## SM 18:1;O2/21:0

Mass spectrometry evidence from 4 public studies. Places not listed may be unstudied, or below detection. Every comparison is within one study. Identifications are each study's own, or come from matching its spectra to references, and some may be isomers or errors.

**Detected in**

- blood serum (Homo sapiens) | 2 studies
- heart (Mus musculus) | 1 study
- brain (Mus musculus) | 1 study